# Plasma lipids and metabolites in late-stage alcohol-induced osteonecrosis of the femoral head versus healthy controls (positive ion mode)

Alcohol-induced osteonecrosis of the femoral head develops in long-term heavy drinkers when bone at the top of the femur dies after losing its blood supply. Stages III/IV mean that the femoral head has collapsed. Fasting EDTA plasma from patients and from healthy people seen at routine hospital check-ups was profiled by C30 reverse-phase LC-MS in positive ion mode.

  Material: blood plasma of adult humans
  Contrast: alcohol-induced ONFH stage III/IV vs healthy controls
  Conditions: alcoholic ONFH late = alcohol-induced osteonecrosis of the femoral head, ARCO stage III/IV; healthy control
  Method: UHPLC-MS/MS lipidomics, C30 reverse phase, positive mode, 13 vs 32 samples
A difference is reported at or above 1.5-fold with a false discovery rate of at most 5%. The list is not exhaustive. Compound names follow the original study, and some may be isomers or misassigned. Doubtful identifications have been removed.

Of 116 compounds compared, 7 were higher and 1 lower in “alcoholic ONFH late” than in “healthy control”.

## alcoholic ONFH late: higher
HexCer 18:1;O2/24:0: 5.6x, 11/13 agree; PC 16:0_18:0: 2.5x, 12/13 agree; LPC 22:4: 2x, 12/13 agree; CAR 16:1: 1.7x, 13/13 agree; PC 18:0_20:3: 1.6x, 10/13 agree; Cer 18:1;O2/24:2: 1.6x, 12/13 agree; Creatine: 1.5x, 13/13 agree.

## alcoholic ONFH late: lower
Proline: 1.5x, 13/13 agree.

The hexosylceramide d18:1/24:0 shows the largest rise. Two phosphatidylcholines, LPC 22:4 and the very-long-chain ceramide d18:1/24:2 also increase, while creatine is higher and proline lower. Heavy drinking itself reshapes plasma lipids, so these differences cannot be pinned on the bone disease alone.